**Phenethylamine**

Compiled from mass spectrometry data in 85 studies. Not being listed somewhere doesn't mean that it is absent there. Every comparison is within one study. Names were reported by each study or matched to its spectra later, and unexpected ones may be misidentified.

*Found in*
* feces (Homo sapiens): 18 studies
* feces (Mus musculus): 15 studies
* rumen fluid (Bos taurus): 7 studies
* cecal contents (Mus musculus): 4 studies
* colon contents (Mus musculus): 2 studies
* cecal content (Rattus norvegicus): 2 studies
* intestinal contents (Acrossocheilus fasciatus): 1 study
* leaf (Amaranthus caudatus): 1 study
* leaf (Amaranthus cruentus): 1 study
* leaf (Amaranthus hypochondriacus): 1 study
* taproot (Beta vulgaris): 1 study
* rumen fluid (Bos grunniens): 1 study
* rectal contents (Bos taurus): 1 study
* rumen fluid (Capra hircus): 1 study
* feces (Cervus elaphus): 1 study
* feces (Felis catus): 1 study
* cecal contents (Gallus gallus): 1 study
* urine (Homo sapiens): 1 study
* colostrum (Homo sapiens): 1 study
* intestinal contents (Mus musculus): 1 study
* colonic contents (Mus musculus): 1 study
* liver (Mus musculus): 1 study
* leaf (Nicotiana tabacum): 1 study
* rumen fluid (Ovis aries): 1 study
* feces (Panthera tigris altaica): 1 study
* cultured cells (Proteus mirabilis): 1 study
* feces (Rhinolophus ferrumequinum): 1 study
* intestinal contents (Siniperca chuatsi): 1 study
* feces (Sus scrofa): 1 study
* cecal content (Sus scrofa): 1 study
* colon contents (Sus scrofa): 1 study
* jejunal contents (Sus scrofa): 1 study
* feces (Trachemys scripta elegans): 1 study
* leaf (Vitis vinifera): 1 study
* grassland soil (microbial community): 1 study
* compost (microbial community): 1 study
* cultured cells (microbial community): 1 study
* fermented vegetable (microbial community with Brassica napus with Allium chrysanthum): 1 study
* stinky tofu brine (microbial community with Glycine max): 1 study
* cecal microbiota culture (microbial community with Mus musculus): 1 study

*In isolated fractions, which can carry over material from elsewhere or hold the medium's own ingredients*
* cultured cells, culture medium (Bacillus subtilis): 1 study
* cultured cells, culture medium (Enterococcus faecalis): 1 study
* cultured cells, culture medium (Enterococcus faecium): 1 study
* cultured cells, culture medium (Lacticaseibacillus rhamnosus): 1 study
* cultured cells, culture medium (Morganella morganii): 1 study
* cultured cells, culture medium (Proteus mirabilis): 1 study
* cultured cells, culture medium (Staphylococcus epidermidis): 1 study
* gut microbiome culture, culture medium (microbial community): 1 study
* anaerobic digester, supernatant (microbial community): 1 study

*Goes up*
* acute GVHD (bone marrow plus T cells) vs bone marrow only transplant — colonic feces of BALB/c recipient mice 14 days after allogeneic transplantation — 4.7-fold (n=6)
* fermentation day 5 vs day 0 — Huang Suan fermented vegetable made from young rapeseed pods and Allium chrysanthum — 2.1-fold (n=3)
* fermentation day 10 vs day 0 — Huang Suan fermented vegetable made from young rapeseed pods and Allium chrysanthum — 4.7-fold (n=3)
* fermentation day 15 vs day 0 — Huang Suan fermented vegetable made from young rapeseed pods and Allium chrysanthum — 4-fold (n=3)
* fermentation day 20 vs day 0 — Huang Suan fermented vegetable made from young rapeseed pods and Allium chrysanthum — 4.7-fold (n=3)
* 15 days vs 0 days of fermentation — Changsha stinky tofu fermentation brine — 2.2-fold (n=6)
* 30 days vs 0 days of fermentation — Changsha stinky tofu fermentation brine — 3.5-fold (n=6)
* 60 days vs 0 days of fermentation — Changsha stinky tofu fermentation brine — 1.5-fold (n=6)

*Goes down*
* wild vs captive red deer — feces of Gansu red deer (Cervus elaphus kansuensis) — 3.6-fold (n=6)
* antibiotic treatment vs untreated — feces of female C57BL/6J mice — 1.9-fold (n=8)
* young-donor vs aged-donor fecal microbiota transplant, both in aged mice — intestinal digesta of female ICR mice after antibiotic treatment and fecal microbiota transplantation — 57-fold (n=6)
* cultivar Hopi Red Dye vs Golden Giant — leaves of 2-month-old greenhouse-grown Amaranthus cruentus plants — 1.6-fold (n=3)
* esca scorched leaves vs healthy vines — leaves of field-grown Vitis vinifera 'Malvasia Fina' vines — 2.9-fold (n=6)
* esca scorched vs chlorotic leaves — leaves of field-grown Vitis vinifera 'Malvasia Fina' vines — 2.2-fold (n=6)
* L. salivarius KS1018 1.5 × 10^9 CFU/day (56 days) vs no probiotic — rumen fluid of male Hu lambs — 7-fold (n=7)
* 45 days vs 0 days of fermentation — Changsha stinky tofu fermentation brine — 6.4-fold (n=6)